## Metabolites identified in human feces from colorectal cancer patients and healthy adults (positive ion mode)

Stool from people with colorectal cancer and from healthy adults was extracted with cold methanol and analysed by untargeted liquid chromatography–tandem mass spectrometry in positive ion mode. The wider study links the gut fungal and bacterial communities to fecal metabolites and trace elements in colorectal cancer. Fecal metabolites come from food, from the host and from the gut microbiota.

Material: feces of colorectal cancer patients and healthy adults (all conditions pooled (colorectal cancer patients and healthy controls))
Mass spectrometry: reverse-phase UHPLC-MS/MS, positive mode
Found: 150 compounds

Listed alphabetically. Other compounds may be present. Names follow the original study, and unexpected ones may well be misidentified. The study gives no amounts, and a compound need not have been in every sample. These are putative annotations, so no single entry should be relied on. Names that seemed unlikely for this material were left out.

1-Methyladenosine
1-Methylguanine
2-Aminoadipic acid
2-Phenylacetamide
3-Methyl-2-oxobutanoic acid
3-Methylhistidine
3-Methylindole
3-Ureidopropionic acid
4-Acetamidobutanoic acid
4-Guanidinobutanoic acid
4-Hydroxycinnamic acid
5'-Methylthioadenosine
5-Aminopentanoic acid
5-Hydroxyindoleacetic acid
7-Methylxanthine
Adenosine
Agmatine
Ala-Ala
Ala-Ile
Ala-Lys
Ala-Pro
Ala-Trp
Ala-Tyr
Ala-Val
Allantoin
alpha-Tocopherol
AMP
Anthranilic acid
Arginine
Asp-Glu
Asp-Phe
Asparagine
Aspartic acid
Biotin
Cadaverine
Caffeine
Carbamoylaspartic acid
Carnitine
Cholest-4-en-3-one
Cholesterol
Choline
Citrulline
CMP
Cotinine
Creatine
Creatinine
Cyclo(Pro-Tyr)
Cystine
Cytidine
Cytosine
Daidzein
Deoxyadenosine
Deoxycytidine
Deoxyguanosine
Diaminopimelic acid
Equol
Ergothioneine
GABA
Genistein
Glu-Glu
Glu-Thr
Glucosamine
Glutamic acid
Glutamine
Glutaric acid
Gly-Leu
Gly-Phe
Gly-Pro
Gly-Val
Glycitein
Guanidoacetic acid
Hippuric acid
Histamine
Histidine
Hypoxanthine
Imidazoleacetic acid
Indole
Indole-3-acetic acid
Indoleacrylic acid
Indolelactic acid
Inosine
Kynurenic acid
Leu-Ala
Leu-Pro
Lysine
Maltose
Methionine
Methionine sulfoxide
Methylimidazoleacetic acid
N-Acetylarginine
N-Acetylcadaverine
N-Acetylglucosamine
N-Acetylleucine
N-Acetylmethionine
N-Acetylornithine
N-Acetylphenylalanine
N-Acetylputrescine
N-Acetyltryptophan
N-Acetylvaline
N6,N6,N6-Trimethyllysine
N6-Acetyllysine
N6-Methyladenine
N8-Acetylspermidine
Nicotinamide
Nicotinic acid
Ornithine
Palmitoylethanolamide
Pantothenic acid
Phe-Phe
Phenethylamine
Phenylacetylglutamine
Phenylacetylglycine
Phenylalanine
Phytosphingosine
Pipecolic acid
Pro-Gly
Pro-Leu
Proline
Pyridoxal
Pyridoxamine
Pyridoxine
Pyroglutamic acid
Quinic acid
Riboflavin
Serine
Spermidine
Sphinganine
Stachydrine
Stercobilin
Taurine
Theobromine
Theophylline
Thiamine
Thr-Leu
Threonine
Thymidine
Thymine
trans-4-Hydroxyproline
Trigonelline
Tryptamine
Tryptophan
Tyramine
Tyrosine
UMP
Uracil
Urocanic acid
Val-Phe
Val-Pro
Valine
Xanthine

Many entries are typical products of gut bacteria: stercobilin from bilirubin breakdown, indole and 3-methylindole from tryptophan, cadaverine and acetylated polyamines, and diaminopimelic acid from bacterial cell walls. Dietary compounds such as caffeine, theobromine, cotinine, and soy isoflavones including daidzein, genistein and glycitein, with equol as the microbial product of daidzein, reflect what the participants consumed or were exposed to. The list pools both groups and carries no information on differences between them.